**Polar and acidic metabolites in feces of control mice (HILIC, negative ion mode)**

Fecal pellets were collected from control mice in a study of whether the microalga spirulina protects against diet-induced fatty liver through the gut microbiota. Mouse feces mix undigested diet, host secretions such as bile, shed intestinal cells and products of bacterial metabolism. This negative-mode survey favours acidic compounds such as fatty acids, bile acids and organic acids.

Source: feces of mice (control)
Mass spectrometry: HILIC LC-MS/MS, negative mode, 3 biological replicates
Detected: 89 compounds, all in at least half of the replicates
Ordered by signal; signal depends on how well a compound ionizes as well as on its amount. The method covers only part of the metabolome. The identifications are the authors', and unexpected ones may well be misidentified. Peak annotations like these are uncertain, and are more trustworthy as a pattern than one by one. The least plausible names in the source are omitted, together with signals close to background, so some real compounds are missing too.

1. Palmitic acid
2. Cholesterol sulfate
3. Isodeoxycholic acid
4. Stearic acid
5. 7-Ketolithocholic acid
6. beta-Muricholic acid
7. Deoxycholic acid
8. Allocholic acid
9. Arachidonic acid
10. 7-Ketodeoxycholic acid
11. Pentadecanoic acid
12. Dihomo-gamma-linolenic acid
13. Isethionic acid
14. Uracil
15. FA 20:1
16. FA 20:2
17. Palmitoleic acid
18. Myristic acid
19. FA 22:6
20. Allolithocholic acid
21. Isovaleric acid
22. FA 22:4
23. Ketoleucine
24. Docosapentaenoic acid
25. Taurodeoxycholic acid
26. Uridine
27. Heptadecanoic acid
28. alpha-Linolenic acid
29. Thymine
30. 13-HODE
31. Pyruvic acid
32. Hydroxyisocaproic acid
33. Lactic acid
34. 3-Methyl-2-oxobutanoic acid
35. 4-Hydroxyphenylacetic acid
36. Xanthine
37. Dehydrolithocholic acid
38. p-Cresol sulfate
39. Pantothenic acid
40. Butyric acid
41. Propionic acid
42. Indoxyl sulfate
43. Nicotinic acid
44. 2-Hydroxyadipic acid
45. Deoxyinosine
46. 2-Oxobutanoic acid
47. EPA
48. 2-Hydroxybutyric acid
49. beta-Alanine
50. Thymidine
51. Benzoic acid
52. N-Acetylglutamic acid
53. 5-Hydroxyindoleacetic acid
54. 3-(3-Hydroxyphenyl)propanoic acid
55. Oxalic acid
56. Azelaic acid
57. Leu-Val
58. Phosphate
59. Glycocholic acid
60. Pyroglutamic acid
61. Dimethylglycine
62. LPE 16:1
63. Tryptophan
64. Allantoin
65. N-Acetylglucosamine
66. Malonic acid
67. Gly-Leu
68. Glutaric acid
69. 4-Hydroxyproline
70. Maltotriose
71. LPE 18:2
72. N-Acetylaspartic acid
73. Isomaltose
74. Pseudouridine
75. Methylsuccinic acid
76. myo-Inositol
77. N-Acetylalanine
78. Malic acid
79. Glu-Leu
80. Glycine
81. 2-Methylbutyrylglycine
82. Ala-Ala
83. 3-Aminoisobutyric acid
84. Ala-Ile
85. 2-Methylglutaric acid
86. Ala-Gly
87. Gly-Val
88. Mannitol
89. Daidzein 4'-glucuronide [found in 2 of 3]

Long-chain fatty acids and bile acids lead the list. The bile acids include beta-muricholic acid, typical of mice, and bacterially modified secondary forms such as deoxycholic, isodeoxycholic and 7-ketolithocholic acids. Microbial products such as isovaleric, butyric and propionic acids also appear, along with p-cresol sulfate and indoxyl sulfate, which the host forms by sulfating bacterial p-cresol and indole, as expected for a gut community sample.